Plasma lipids in late-stage trauma-associated osteonecrosis of the femoral head versus healthy controls (negative ion mode)

Trauma-associated osteonecrosis of the femoral head follows injuries that interrupt the blood supply to the top of the femur. Stages III/IV mean that the femoral head has collapsed. Fasting EDTA plasma from patients and from healthy people seen at routine hospital check-ups was profiled by C30 reverse-phase LC-MS in negative ion mode.

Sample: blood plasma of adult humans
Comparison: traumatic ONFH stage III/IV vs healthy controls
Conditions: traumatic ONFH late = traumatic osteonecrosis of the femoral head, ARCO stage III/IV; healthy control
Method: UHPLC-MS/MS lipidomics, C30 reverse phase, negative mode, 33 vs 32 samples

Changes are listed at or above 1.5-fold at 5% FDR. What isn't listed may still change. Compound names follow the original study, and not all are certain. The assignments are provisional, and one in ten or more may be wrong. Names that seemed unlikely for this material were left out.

Of 80 compounds tested, 4 were higher and none lower in “traumatic ONFH late” than in “healthy control”.

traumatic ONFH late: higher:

| Molecule | Factor | Replicates agreeing |
| --- | --- | --- |
| PE 18:0_22:5 | 2.6-fold | 31/33 |
| LPE 18:2 | 2.5-fold | 31/33 |
| Taurocholic acid | 2.1-fold | 29/33 |
| PC O-18:0_16:0 | 1.7-fold | 29/33 |

The increases include PE 18:0_22:5, lysophosphatidylethanolamine 18:2, an ether-linked phosphatidylcholine and taurocholic acid, a taurine-conjugated primary bile acid.